# Riboflavin in spent medium of a coevolved Lactiplantibacillus plantarum isolate compared with the parental strain

Wild-type Lactiplantibacillus plantarum was co-evolved with yeast that cannot make riboflavin, so the community grew only if the bacterium released the vitamin. Bacterial isolates were then grown alone to mid-exponential phase in a chemically defined, amino acid-supplemented medium lacking riboflavin. Their culture supernatants were analysed by LC-MS.

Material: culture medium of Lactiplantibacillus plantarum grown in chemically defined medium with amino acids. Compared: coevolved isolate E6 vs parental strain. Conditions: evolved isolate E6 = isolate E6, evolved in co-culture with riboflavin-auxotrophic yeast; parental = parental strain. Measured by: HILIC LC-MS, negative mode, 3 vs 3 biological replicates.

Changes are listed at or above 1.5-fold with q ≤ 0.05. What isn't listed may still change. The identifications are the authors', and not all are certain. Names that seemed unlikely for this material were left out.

Of 2 compounds tested, 1 was higher and none lower in “evolved isolate E6” than in “parental”.

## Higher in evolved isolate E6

| name | fold change | replicates agreeing |
| --- | --- | --- |
| Riboflavin | 9.1-fold | 3/3 |

Riboflavin is markedly higher in the supernatant of isolate E6 than in that of the parental strain, in line with selection for vitamin secretion. Because the medium supplied no riboflavin, the vitamin detected was made by the bacteria. Other evolved isolates differed: some showed smaller increases, and one had less supernatant riboflavin than the parental strain.